# CL 16:0_18:1_18:1_18:2

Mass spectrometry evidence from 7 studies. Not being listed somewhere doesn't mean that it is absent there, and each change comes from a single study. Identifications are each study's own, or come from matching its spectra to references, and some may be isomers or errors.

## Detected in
liver (Mus musculus) | 2 studies
cultured cells (Candida albicans) | 1 study
colorectal tumor (Homo sapiens) | 1 study
cancer-associated adipocytes (Mus musculus) | 1 study
spleen B cells (Mus musculus) | 1 study
hepatocytes (Mus musculus) | 1 study
heart (Mus musculus) | 1 study